# Untargeted positive-mode LC-MS survey of metabolites in mouse intestinal contents

Intestinal contents from laboratory mice were bead-milled in methanol and analysed by reverse-phase liquid chromatography with high-resolution mass spectrometry in positive ion mode. The intestinal segment sampled and the experimental groups are not described, so this page pools all intestinal-content samples. Contents mix dietary material, host secretions and microbial products. Annotations are putative, based on accurate mass and, where available, fragment spectra.

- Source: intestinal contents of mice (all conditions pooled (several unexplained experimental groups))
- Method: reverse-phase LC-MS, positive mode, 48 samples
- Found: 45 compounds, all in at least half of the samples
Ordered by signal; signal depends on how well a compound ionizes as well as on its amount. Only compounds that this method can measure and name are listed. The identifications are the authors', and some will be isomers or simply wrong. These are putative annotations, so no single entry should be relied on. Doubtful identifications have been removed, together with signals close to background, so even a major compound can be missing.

- Methionine
- Sphingosine
- Methionine sulfoxide
- Oleoyl ethanolamide
- Valine
- Sphinganine
- Lysine
- Kynurenic acid
- Tryptophan
- Carnitine
- LPC 16:0
- Thymine
- Histidine
- Guanine
- N-Acetylneuraminic acid
- CAR 2:0
- Glycitein
- Riboflavin
- 5-Hydroxyindoleacetic acid
- Gly-Leu
- N6-Acetyllysine
- 4-Pyridoxic acid
- 12,13-DiHOME
- ADMA
- Cholesterol
- N-Acetylputrescine
- Pyridoxal
- Phosphocholine
- CAR 12:0
- SM 18:1;O2/16:0
- 1-Methylhistidine
- Indole-3-carboxylic acid
- CAR 4:0
- N-Acetylphenylalanine
- Docosahexaenoic acid
- Adenosine
- Indole-3-acetic acid
- N-Acetylmethionine
- Xanthurenic acid
- 3-Hydroxyanthranilic acid
- Lathosterol
- Ala-Tyr
- FA 20:1
- PC 16:0_16:0
- Leu-Ala

Methionine and its oxidation product methionine sulfoxide rank near the top; some of the sulfoxide may form during sample handling. Sphingoid bases (sphingosine, sphinganine) and oleoyl ethanolamide are prominent. Several tryptophan metabolites are detected, including kynurenic acid, xanthurenic acid, indole-3-acetic acid and 5-hydroxyindoleacetic acid.